Title: Metabolites detected in feces of conventional mice drinking arsenic-free water (HILIC LC-MS, negative mode)

Feces were collected from conventional mice kept on arsenic-free drinking water for two weeks, the control group of a study on gut microbes and arsenic metabolism. Polar metabolites were extracted and profiled by untargeted hydrophilic-interaction chromatography and high-resolution mass spectrometry in negative ionization mode, which favours organic acids, sugars and other anions.

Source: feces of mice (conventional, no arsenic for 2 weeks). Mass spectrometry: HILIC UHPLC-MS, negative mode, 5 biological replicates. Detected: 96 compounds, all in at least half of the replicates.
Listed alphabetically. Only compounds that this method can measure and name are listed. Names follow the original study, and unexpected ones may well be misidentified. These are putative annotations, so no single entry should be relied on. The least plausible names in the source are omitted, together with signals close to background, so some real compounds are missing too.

- 2-Hydroxy-3-methylbutyric acid
- 2-Hydroxybutyric acid
- 2-Oxoglutaric acid
- 3-(3-Hydroxyphenyl)propanoic acid
- 3-Aminoisobutyric acid
- 3-Hydroxy-3-methylglutaric acid
- 3-Hydroxycinnamic acid
- 3-Methyl-2-oxobutanoic acid
- 3-Methyl-2-oxovaleric acid
- 4-Acetamidobutanoic acid
- 4-Hydroxybenzoic acid
- 4-Hydroxyphenyllactic acid
- 4-Pyridoxic acid
- 5-Methyluridine
- 7-Ketodeoxycholic acid
- 9,10-DiHOME
- 9,10-Dihydroxy-12-octadecenoic acid
- Acetylglycine
- Ala-Val
- Allantoin
- alpha-Tocopherol
- Arabitol
- Azelaic acid
- Benzoic acid
- Caproic acid
- Cholesterol sulfate
- Cholic acid
- Citrulline
- Deoxycholic acid
- Deoxyguanosine
- Deoxyinosine
- Docosahexaenoic acid
- Equol
- Ethylmalonic acid
- Ferulic acid
- Fucose
- Fumaric acid
- Gluconic acid
- Glucose
- Glucuronic acid
- Glutamic acid
- Glutaric acid
- Gly-Leu
- Gly-Val
- Glyceric acid
- Glycitein
- Hippuric acid
- Histidine
- Hydroxyisocaproic acid
- Indole-3-propionic acid
- Indolelactic acid
- Indoxyl sulfate
- Isobutyrylglycine
- LPE 18:1
- Malic acid
- Melibiose
- Methylsuccinic acid
- myo-Inositol
- N-Acetylalanine
- N-Acetylaspartic acid
- N-Acetylglutamic acid
- N-Acetylglutamine
- N-Acetylleucine
- N-Acetylmethionine
- N-Acetylmuramic acid
- N-Acetylneuraminic acid
- N-Acetylornithine
- N-Acetylvaline
- N6-Acetyllysine
- Nicotinic acid
- Orotic acid
- Pantothenic acid
- PE 16:0_18:2
- Phenylacetylglycine
- Propionic acid
- Pseudouridine
- Quinic acid
- Raffinose
- Ribitol
- Ribose
- Serine
- Shikimic acid
- Sorbitol
- Stearic acid
- Suberic acid
- Succinic acid
- Sucrose
- Taurine
- Threonic acid
- Threonine
- Trehalose
- Uracil
- Uric acid
- Uridine
- Urocanic acid
- Xanthosine

Both a primary bile acid (cholic acid) and a secondary one (deoxycholic acid) are detected, as are microbial products such as indole-3-propionic acid and equol, which bacteria make from dietary daidzein. Plant sugars such as raffinose and melibiose probably come from the chow.